**Cardiolipin and monolysocardiolipin species in human skin fibroblasts from Barth syndrome versus control**

Cardiolipin is a mitochondrial phospholipid with four fatty acyl chains, and its mature acyl composition is set by remodelling. Tafazzin is the transacylase that moves acyl chains onto monolysocardiolipin to make remodelled cardiolipin, and its loss causes Barth syndrome, an X-linked disorder of heart and skeletal muscle with neutropenia. Here, cardiolipins and monolysocardiolipins were measured by targeted reversed-phase LC-MS/MS in cultured skin fibroblasts from Barth syndrome patients and from controls.

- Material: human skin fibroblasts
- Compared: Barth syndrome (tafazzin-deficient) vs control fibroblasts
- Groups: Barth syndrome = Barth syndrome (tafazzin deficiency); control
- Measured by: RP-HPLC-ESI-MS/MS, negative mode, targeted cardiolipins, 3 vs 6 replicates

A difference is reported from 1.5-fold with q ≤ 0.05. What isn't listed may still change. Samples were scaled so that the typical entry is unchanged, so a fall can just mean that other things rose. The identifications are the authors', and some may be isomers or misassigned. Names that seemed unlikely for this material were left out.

Of 40 compounds compared, 6 were higher and 10 lower in “Barth syndrome” than in “control”.

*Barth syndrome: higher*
metabolite	fold change	same direction in
MLCL 52:2	30-fold	3/3
MLCL 54:3	27-fold	3/3
MLCL 50:2	11-fold	3/3
MLCL 52:3	6.1-fold	3/3
MLCL 50:3	3.1-fold	3/3
MLCL 54:4	2.2-fold	3/3

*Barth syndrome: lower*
name	fold change	same direction in
CL 68:6	60-fold	2/2
CL 74:9	13-fold	2/2
CL 70:5	6.8-fold	3/3
CL 68:5	5.6-fold	3/3
CL 70:6	4.9-fold	3/3
CL 72:6	2.8-fold	3/3
CL 72:8	2.7-fold	3/3
CL 70:7	1.9-fold	3/3

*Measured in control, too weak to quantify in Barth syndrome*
name	replicates detected
CL 72:9	6/6
CL 74:10	6/6

Every monolysocardiolipin species listed is higher in the Barth fibroblasts, and every cardiolipin species listed is lower. This includes highly unsaturated forms such as CL 72:8, a mass consistent with the tetralinoleoyl species, and CL 74:10, which was not detected in the Barth cells. Both patterns fit the loss of tafazzin-mediated transacylation of monolysocardiolipin, though the cells are patient-derived, so donor-to-donor differences may also contribute.